## alpha-D-Glucose

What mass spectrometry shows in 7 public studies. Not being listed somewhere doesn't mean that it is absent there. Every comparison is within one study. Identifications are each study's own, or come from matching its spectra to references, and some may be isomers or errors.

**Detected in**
* skin (Anas platyrhynchos) | 1 study
* blood serum (Capra hircus) | 1 study
* head (Drosophila melanogaster) | 1 study
* muscle (Drosophila melanogaster) | 1 study
* root (Fragaria x ananassa) | 1 study
* HEK293T cells (Homo sapiens) | 1 study
* blood serum (Mus musculus) | 1 study
* feces (Mus musculus) | 1 study
* forebrain (Mus musculus with Toxoplasma gondii) | 1 study

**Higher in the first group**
* skin of female Yulin black duck embryos | embryonic day 21 vs embryonic day 15 | 4.6x (n=6)